Metabolites detected in the uterus of newborn Jining Gray goats (negative-ion LC-MS)

Uterine tissue was collected from female Jining Gray goats a few days after birth. This local Chinese breed reaches puberty unusually early, at around two months, and sexual maturity by three to four months. Frozen tissue was extracted with cold 80% methanol and profiled by reverse-phase liquid chromatography–mass spectrometry with negative electrospray ionization, a mode that favours acidic compounds such as free fatty acids, organic acids and phosphorylated metabolites.

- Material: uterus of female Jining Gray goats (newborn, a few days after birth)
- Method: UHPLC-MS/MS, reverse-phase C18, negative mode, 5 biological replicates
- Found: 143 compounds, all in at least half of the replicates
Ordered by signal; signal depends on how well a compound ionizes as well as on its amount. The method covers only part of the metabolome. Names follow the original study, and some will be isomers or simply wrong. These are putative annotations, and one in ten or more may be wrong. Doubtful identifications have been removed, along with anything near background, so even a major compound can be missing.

Arachidonic acid; Adrenic acid; Docosahexaenoic acid; FA 22:5; FA 20:2; LPC 16:0; UDP-N-acetylgalactosamine; Stearic acid; Palmitoleic acid; LPC 18:1; LPE 18:1; Fructose; UDP-galactose; Inositol; Malic acid; Glutathione disulfide; LPC 18:2; Citric acid.
Uridine; LPE 20:4; LPC 18:0; Guanosine; LPE 16:0; LPC 20:4; FA 20:1; Succinic acid; LPE 18:0; Gluconic acid; N-Acetylneuraminic acid; Linoleic acid; LPC 16:1; Glucose 6-phosphate; LPC 15:0; PS 18:0_18:1; Glutathione; LPE 18:2.
Ribose 1-phosphate; Galactose; Succinyladenosine; GABA; LPC 14:0; LPE 22:6; LPI 20:4; Glu-Glu; Phenylalanine; LPE 22:5; Threonic acid; LPS 18:1; PE 18:1_18:1; LPS 22:6; NADH; LPC 17:0; LPI 18:2; Glu-Gln.
LPE 16:1; MG 18:2; Deoxycytidine; IMP; GMP; 6-Phosphogluconic acid; CAR 16:0; LPE 22:4; CMP; Phosphoethanolamine; Indoxyl sulfate; 3-Hydroxybutyric acid; Sedoheptulose 7-phosphate; UMP; LPC 22:4; LPE 20:3; Histidine; N-Glycolylneuraminic acid.
12,13-DiHOME; 2-Hydroxyglutaric acid; Dihomo-gamma-linolenic acid; Thymidine; LPC 18:3; Fumaric acid; LPC 20:3; Glutaric acid; PG 18:1_18:1; gamma-Glu-Cys; N-Lactoyl-phenylalanine; cis-Aconitic acid; LPC 22:6; N-Acetylaspartylglutamic acid; LPC 22:5; N-Acetylaspartic acid; LPE 17:0; Citrulline.
14,15-DiHETrE; Leu-Pro; 3-Hydroxy-3-methylglutaric acid; Cystathionine; ADP-ribose; gamma-Glu-Leu; Glycerophosphocholine; Glucosamine 6-phosphate; Xanthosine; LPS 16:0; LPE 20:2; UDP-glucuronic acid; NAD+; LPS 20:4; Phosphoenolpyruvic acid; N-Acetylglutamic acid; GDP-L-fucose; Oxoadipic acid.
LPE 14:0; N-Acetylmethionine; 2-Methylguanosine; Tiglylglycine; S-Lactoylglutathione; LPC 20:5; LPS 22:5; PC 16:0_18:1; Ala-Leu; Phenylpyruvic acid; 2-Phosphoglyceric acid; NADP+; Isobutyrylglycine; LPE 20:5; PC 14:0_20:4; Phosphoserine; LPE 18:3; LPE 15:0.
2'-Deoxyinosine; LPS 22:4; N4-Acetylcytidine; Ala-Gln; LPS 18:2; Anserine; LPC 20:2; LPC 20:1; N-Acetyltryptophan; FMN; Xanthosine 5'-monophosphate; Deoxyuridine; Phe-Pro; PE 18:0_22:5; LPG 18:1; PA 16:0_18:2; PE O-16:1/20:3.

Free polyunsaturated fatty acids lead the list, including arachidonic, adrenic and docosahexaenoic acid, followed by many lysophosphatidylcholines and lysophosphatidylethanolamines. Nucleotide sugars such as UDP-N-acetylgalactosamine and UDP-galactose also rank high; these are donors for glycosylation. Rank reflects ion signal, which depends heavily on how readily each compound ionizes, and whole uterus contains blood.